Thiamine (entries 1 to 152 of 304)

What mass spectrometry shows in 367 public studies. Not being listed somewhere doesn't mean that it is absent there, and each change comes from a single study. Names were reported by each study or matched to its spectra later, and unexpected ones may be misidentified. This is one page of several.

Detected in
  feces (Mus musculus) | 36 studies
  feces (Homo sapiens) | 26 studies
  liver (Mus musculus) | 19 studies
  blood serum (Mus musculus) | 17 studies
  cecal contents (Mus musculus) | 10 studies
  urine (Homo sapiens) | 8 studies
  colon contents (Mus musculus) | 7 studies
  blood plasma (Mus musculus) | 6 studies
  colon (Mus musculus) | 5 studies
  heart (Mus musculus) | 5 studies
  rumen fluid (Bos taurus) | 4 studies
  cecal contents (Gallus gallus) | 4 studies
  brain (Mus musculus) | 4 studies
  blood serum (Rattus norvegicus) | 4 studies
  intestinal contents (Mus musculus) | 3 studies
  gastrocnemius muscle (Mus musculus) | 3 studies
  feces (Rattus norvegicus) | 3 studies
  cultured cells (Staphylococcus aureus) | 3 studies
  bloodstream form (Trypanosoma brucei) | 3 studies
  milk (Bos taurus) | 2 studies
  blood serum (Gallus gallus) | 2 studies
  HEK293 cells (Homo sapiens) | 2 studies
  U2OS cells (Homo sapiens) | 2 studies
  AGS cells (Homo sapiens) | 2 studies
  blood serum (Homo sapiens) | 2 studies
  breast milk (Homo sapiens) | 2 studies
  cultured cells (Klebsiella pneumoniae) | 2 studies
  intestinal contents (Larimichthys crocea) | 2 studies
  hippocampus (Mus musculus) | 2 studies
  skeletal muscle (Mus musculus) | 2 studies
  cerebral cortex (Mus musculus) | 2 studies
  quadriceps muscle (Mus musculus) | 2 studies
  bone marrow-derived macrophages (Mus musculus) | 2 studies
  liver (Oncorhynchus mykiss) | 2 studies
  grain (Oryza sativa) | 2 studies
  rumen fluid (Ovis aries) | 2 studies
  blood plasma (Rattus norvegicus) | 2 studies
  liver (Rattus norvegicus) | 2 studies
  cecal content (Rattus norvegicus) | 2 studies
  cultured cells (Saccharomyces cerevisiae) | 2 studies
  cultured cells (Schizosaccharomyces pombe) | 2 studies
  feces (Sus scrofa) | 2 studies
  Sertoli cells (Sus scrofa) | 2 studies
  milk (Sus scrofa) | 2 studies
  cultured cells (Acidithiobacillus ferrooxidans) | 1 study
  salivary gland (Aedes aegypti) | 1 study
  seed (Amaranthus caudatus) | 1 study
  seed (Amaranthus cruentus) | 1 study
  seed (Amaranthus hypochondriacus) | 1 study
  skin (Anas platyrhynchos) | 1 study
  feces (Andrias davidianus) | 1 study
  brain (Apis mellifera) | 1 study
  cell suspension culture (Arabidopsis thaliana) | 1 study
  leaf (Avena sativa) | 1 study
  cultured cells (Bacteria) | 1 study
  taproot (Beta vulgaris) | 1 study
  midgut (Bombyx mori) | 1 study
  whole organism (Bombyx mori) | 1 study
  whole larva (Bombyx mori) | 1 study
  liver (Bos grunniens) | 1 study
  liver (Bos taurus) | 1 study
  rumen epithelium (Bos taurus) | 1 study
  jejunal contents (Bos taurus) | 1 study
  feces (Bos taurus) | 1 study
  blood serum (Bos taurus) | 1 study
  mesophyll cells (Brassica napus) | 1 study
  guard cells (Brassica napus) | 1 study
  milk (Bubalus bubalis) | 1 study
  leaf (Camellia sinensis) | 1 study
  milk (Camelus bactrianus) | 1 study
  rumen fluid (Capra hircus) | 1 study
  rectal contents (Capra hircus) | 1 study
  milk (Capra hircus) | 1 study
  feces (Capra hircus) | 1 study
  ovary (Capra hircus) | 1 study
  uterus (Capra hircus) | 1 study
  feces (Cervus elaphus) | 1 study
  cultured cells (Chaetoceros affinis) | 1 study
  seed (Chenopodium quinoa) | 1 study
  leaf (Chimonobambusa quadrangularis) | 1 study
  cultured cells (Chlorella sp.) | 1 study
  CHO cells (Cricetulus griseus) | 1 study
  root (Cucurbita pepo) | 1 study
  mycelium (Cytospora chrysosperma) | 1 study
  whole body (Drosophila melanogaster) | 1 study
  hemolymph (Drosophila melanogaster) | 1 study
  head (Drosophila melanogaster) | 1 study
  biofilm (Enterococcus faecalis) | 1 study
  cultured cells (Enterococcus faecalis) | 1 study
  epidermis (Epinephelus fuscoguttatus x Epinephelus lanceolatus) | 1 study
  feces (Felis catus) | 1 study
  liver (Gallus gallus) | 1 study
  cultured cells (Helicobacter pylori) | 1 study
  erythroblasts (Homo sapiens) | 1 study
  SiHa cells (Homo sapiens) | 1 study
  HL-60 cells (Homo sapiens) | 1 study
  T47D cells (Homo sapiens) | 1 study
  HAP1 cells (Homo sapiens) | 1 study
  HepG2 cells (Homo sapiens) | 1 study
  NCI-H2452 cells (Homo sapiens) | 1 study
  HCT116 cells (Homo sapiens) | 1 study
  H1792 cells (Homo sapiens) | 1 study
  blood plasma (Homo sapiens) | 1 study
  colostrum (Homo sapiens) | 1 study
  HK-2 cells (Homo sapiens) | 1 study
  dried blood spot (Homo sapiens) | 1 study
  THLE-2 cells (Homo sapiens) | 1 study
  left atrial appendage (Homo sapiens) | 1 study
  monocytes (Homo sapiens) | 1 study
  skin fibroblasts (Homo sapiens) | 1 study
  glioma cells (Homo sapiens) | 1 study
  biliary organoids (Homo sapiens) | 1 study
  podocytes (Homo sapiens) | 1 study
  AGS cells (Homo sapiens with Helicobacter pylori) | 1 study
  AGS cells (Homo sapiens with Helicobacter pylori with Latilactobacillus sakei) | 1 study
  corneal epithelial cells (Homo sapiens) | 1 study
  corneal epithelial cells (Homo sapiens with Panax notoginseng) | 1 study
  A2780/DDP cells (Homo sapiens) | 1 study
  Ramos cells (Homo sapiens) | 1 study
  PC-3M cells (Homo sapiens) | 1 study
  patient-derived xenograft tumor (Homo sapiens with Mus musculus) | 1 study
  MIA PaCa-2 cells (Homo sapiens) | 1 study
  oropharynx (Homo sapiens) | 1 study
  SCC13 cells (Homo sapiens) | 1 study
  MCF-7 cells (Homo sapiens) | 1 study
  MDA-MB-231 cells (Homo sapiens) | 1 study
  activated T cells (Homo sapiens) | 1 study
  glioblastoma xenograft (Homo sapiens with Mus musculus) | 1 study
  regulatory T cells (Homo sapiens) | 1 study
  colorectum (Homo sapiens) | 1 study
  follicular fluid (Homo sapiens) | 1 study
  Panc 10.05 cells (Homo sapiens) | 1 study
  ISE6 cells (Ixodes scapularis) | 1 study
  ISE6 cells (Ixodes scapularis with Anaplasma phagocytophilum) | 1 study
  ISE6 cells (Ixodes scapularis with Borrelia burgdorferi) | 1 study
  ISE6 cells (Ixodes scapularis with Rickettsia buchneri) | 1 study
  cultured cells (Komagataella phaffii) | 1 study
  bud (Lycium barbarum) | 1 study
  forewing (Lycorma delicatula) | 1 study
  anterior insular cortex (Macaca fascicularis) | 1 study
  parietal cortex (Macaca fascicularis) | 1 study
  primary visual cortex (Macaca fascicularis) | 1 study
  colon (Macaca fascicularis) | 1 study
  flower bud (Malus domestica) | 1 study
  seed (Medicago truncatula) | 1 study
  cultured cells (Micromonas pusilla) | 1 study
  intestinal contents (Micropterus salmoides) | 1 study
  glioblastoma (Mus musculus) | 1 study
  chondrocytes (Mus musculus) | 1 study
  duodenal contents (Mus musculus) | 1 study
  jejunal contents (Mus musculus) | 1 study
  ileal contents (Mus musculus) | 1 study